Small polar metabolites detected by GC-MS in human morning urine from healthy adults and people with diarrhea-predominant irritable bowel syndrome

Midstream morning urine was collected after an overnight fast from healthy adults and from patients meeting the Rome IV criteria for diarrhea-predominant irritable bowel syndrome (IBS-D). IBS is a functional bowel disorder with recurrent abdominal pain and altered bowel habits but no visible structural disease. Methanol extracts of the urine were methoximated and trimethylsilylated, then analysed by gas chromatography with electron-ionization mass spectrometry, a method suited to small polar compounds such as sugars, organic acids and amino acids.

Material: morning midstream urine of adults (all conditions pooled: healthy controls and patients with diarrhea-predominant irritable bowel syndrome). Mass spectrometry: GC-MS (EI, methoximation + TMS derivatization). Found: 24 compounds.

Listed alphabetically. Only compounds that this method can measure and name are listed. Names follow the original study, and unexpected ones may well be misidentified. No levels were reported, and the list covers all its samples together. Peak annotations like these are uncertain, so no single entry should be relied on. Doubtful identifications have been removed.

2-Oxoglutaric acid; 3-Hydroxyisovaleric acid; Benzoic acid; beta-Alanine; Fructose; Galactose; Glyceric acid; Glycerol; Glycolic acid; Lactic acid; Maltose; Phenol; Phosphate; Pyruvic acid; Ribose; Serine; Succinic acid; Threonic acid; Threonine; Uracil; Urea; Valine; Xylitol; Xylose.

The identified compounds are mostly sugars and sugar alcohols (fructose, galactose, ribose, xylose, xylitol, maltose), small organic acids of central carbon metabolism (pyruvic, lactic, succinic and 2-oxoglutaric acids), a few amino acids, and urea and phosphate. Some of these, notably benzoic acid and the dietary sugars, can reflect recent food intake or gut microbial activity as much as host metabolism. Diet and medication were not controlled in this cohort.